TG 16:0_38:1

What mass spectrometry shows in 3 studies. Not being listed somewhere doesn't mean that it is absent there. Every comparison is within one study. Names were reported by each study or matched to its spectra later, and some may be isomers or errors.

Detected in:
blood serum (Homo sapiens)  1 study
blood plasma (Homo sapiens)  1 study
EO771 cells (Mus musculus)  1 study

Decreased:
mouse EO771 breast cancer cells | palmitoleic acid (5 µM, 2 days) vs DMSO | 5.2x (n=3)